== Metabolite differences between BCR-deficient and wild-type human Ramos lymphoma cells under oligomycin ==

Ramos Burkitt lymphoma cells lacking the B-cell antigen receptor were made by deleting the immunoglobulin heavy and light chains, Igα and Igβ with CRISPR/Cas9. Here they are compared with wild-type Ramos cells, both cultured overnight with 1 µM oligomycin. Oligomycin blocks mitochondrial ATP synthase, so this comparison tests how well each line adapts when oxidative phosphorylation is inhibited.

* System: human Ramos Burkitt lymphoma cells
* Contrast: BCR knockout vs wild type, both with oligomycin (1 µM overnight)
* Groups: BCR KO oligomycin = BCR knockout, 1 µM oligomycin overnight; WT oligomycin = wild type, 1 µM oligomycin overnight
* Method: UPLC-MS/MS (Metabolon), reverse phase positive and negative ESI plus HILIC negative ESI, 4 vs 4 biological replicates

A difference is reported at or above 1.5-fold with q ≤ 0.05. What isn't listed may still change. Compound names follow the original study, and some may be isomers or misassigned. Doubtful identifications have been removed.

Of 452 compounds tested, 20 were higher and 30 lower in “BCR KO oligomycin” than in “WT oligomycin”.

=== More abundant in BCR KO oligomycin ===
molecule,fold change
Carbamoylaspartic acid,39x
Orotic acid,22x
Phosphoethanolamine,4.2x
Mannitol or Sorbitol,4.1x
Cer 18:2;O2/18:0,3.9x
Cer 18:2;O2/16:0,3.2x
myo-Inositol,2.9x
N1-Acetylspermidine or N8-Acetylspermidine,2.3x
LPI 16:0,2.2x
3-Ureidopropionic acid,2.2x
Cer 18:1;O2/18:0,2x
PS 18:0_20:4,1.9x
Glucose,1.8x
Cer 32:1;O2,1.8x
Fructose,1.7x
N-Acetyltaurine,1.6x
Adenine,1.6x
Glycerol 3-phosphate,1.6x
PI 16:0_18:1,1.5x
Cer 18:2;O2/24:1,1.5x

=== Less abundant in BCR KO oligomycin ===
name,fold change
N-Acetylglucosaminylasparagine,8.2x
Cystine,7.6x
CAR 4:0,4.6x
CAR 16:0;OH,3.7x
5-Aminovaleric acid betaine,3.4x
Ethylmalonic acid,3.3x
1-Carboxyethylisoleucine,3.3x
Glucose 6-phosphate,3.2x
CAR 2:0,3.1x
1-Carboxyethylphenylalanine,2.9x
1-Carboxyethyltyrosine,2.9x
CAR 18:1,2.8x
1-Carboxyethylvaline,2.7x
CAR 16:0,2.7x
CAR 18:0,2.5x
Carnitine,2.5x
Dephospho-CoA,2.5x
Deoxycarnitine,2.2x
gamma-Glu-Gly,2.2x
Sarcosine,2.2x
2-Oxoglutaric acid,2.1x
CAR 3:0,2x
N-Acetylmethionine,2x
Ribose 5-phosphate,1.9x
UDP-glucuronic acid,1.9x
CMP-N-acetylneuraminic acid,1.9x
N-Acetylalanine,1.7x
gamma-Glu-Gln,1.6x
cAMP,1.6x
3-(3-Amino-3-carboxypropyl)uridine,1.5x

Under oligomycin, the knockout retains far more carbamoylaspartate and orotate, and it holds less carnitine, less dephospho-CoA and lower levels of short- and long-chain acylcarnitines. Glucose is higher and glucose 6-phosphate lower in the knockout, consistent with weaker use of glucose. The knockout cells derive from a single clone, so clonal background may contribute to some differences.